Title: Stems versus bracts of Ephedra monosperma at the second developmental stage

Green stems and cone bracts were taken from wild Ephedra monosperma plants in Qinghai, China in late May, about a week after the first sampling, and profiled by targeted LC-MS/MS. Ephedra stems accumulate the phenylalanine-derived ephedrine alkaloids, which are used as decongestants and stimulants.

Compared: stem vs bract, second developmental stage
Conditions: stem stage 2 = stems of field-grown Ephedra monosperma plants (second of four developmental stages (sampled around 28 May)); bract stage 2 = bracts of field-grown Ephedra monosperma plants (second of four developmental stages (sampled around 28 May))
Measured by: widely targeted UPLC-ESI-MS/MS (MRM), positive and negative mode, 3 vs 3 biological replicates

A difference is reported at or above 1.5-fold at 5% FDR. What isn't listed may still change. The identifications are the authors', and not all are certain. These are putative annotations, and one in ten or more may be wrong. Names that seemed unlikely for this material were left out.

Of 24 compounds compared, 5 were higher and 9 lower in “stem stage 2” than in “bract stage 2”.

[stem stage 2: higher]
Methylephedrine: 22-fold, 3/3 agree; Ephedrine: 9.5-fold, 3/3 agree; Zeatin: 6.2-fold, 3/3 agree; Pyridoxamine: 3.4-fold, 3/3 agree; Trigonelline: 2-fold, 3/3 agree.

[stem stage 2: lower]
Phosphoethanolamine: 15-fold, 3/3 agree; Tryptamine: 13-fold, 3/3 agree; Indole-3-acetic acid: 5.5-fold, 3/3 agree; Pipecolic acid: 4.5-fold, 3/3 agree; Allantoin: 3-fold, 3/3 agree; Cadaverine: 2-fold, 3/3 agree; Feruloylputrescine: 1.9-fold, 3/3 agree; Nicotianamine: 1.6-fold, 3/3 agree.

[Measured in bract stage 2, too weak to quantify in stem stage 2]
Oxindole-3-acetic acid: 3/3 replicates.

Stems carry much more methylephedrine and ephedrine, along with more zeatin and pyridoxamine. Bracts are richer in phosphoethanolamine, tryptamine and indole-3-acetic acid, and oxindole-3-acetic acid was not detected in stems.